Lipid species in CHO DG44 cells grown in suspension

DG44 is a Chinese hamster ovary line in which both copies of the dihydrofolate reductase (dhfr) gene are deleted, so the cells need hypoxanthine and thymidine, plus glycine, to grow. The parental cells were cultured in suspension with 8 mM glutamine and these supplements and sampled during exponential growth. Their lipids were quantified per number of cells by direct-infusion shotgun mass spectrometry.

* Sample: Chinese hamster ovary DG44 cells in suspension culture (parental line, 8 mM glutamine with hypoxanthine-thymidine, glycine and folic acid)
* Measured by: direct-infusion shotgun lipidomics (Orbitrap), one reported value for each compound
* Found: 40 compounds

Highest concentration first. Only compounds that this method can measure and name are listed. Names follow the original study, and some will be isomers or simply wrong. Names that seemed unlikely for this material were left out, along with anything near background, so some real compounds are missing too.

* PC 18:1_18:1
* PE 18:1_18:1
* PC 16:0_18:1
* SM 18:1;O2/22:0
* SM 18:1;O2/16:0
* SM 18:1;O2/24:0
* SM 18:1;O2/20:0
* SM 18:1;O2/24:1
* PC 16:0_16:1
* PC 16:1_18:1
* PS 18:0_18:1
* PE 16:0_18:1
* PC 18:0_18:1
* PE 16:1_18:1
* PI 34:1
* PS 18:1_18:1
* PC O-34:1
* PC O-36:2
* PG 18:1_18:1
* TG 16:0_16:1_18:0
* SM 18:1;O2/18:0
* TG 16:0_16:0_18:1
* SM 18:1;O2/16:1
* PS 16:0_18:1
* PA 18:0_18:1
* DG 18:1_18:1
* PA 18:1_18:1
* SM 18:1;O2/14:0
* PI 38:2
* PI 34:2
* DG 16:0_18:1
* PE 16:0_16:1
* PA 16:0_18:1
* PG 16:0_18:1
* PI 34:0
* DG 18:0_18:1
* LPE 18:1
* PA 16:0_16:0
* LPE 16:0
* PE 16:0_16:0

Alongside the leading oleate-rich phosphatidylcholines and phosphatidylethanolamine, the sphingomyelin with a 22:0 chain ranks above the palmitoyl form. Triacylglycerols such as TG 16:0_16:1_18:0 and TG 16:0_16:0_18:1 are present at low levels. Cholesterol and cardiolipin are not part of this shotgun list.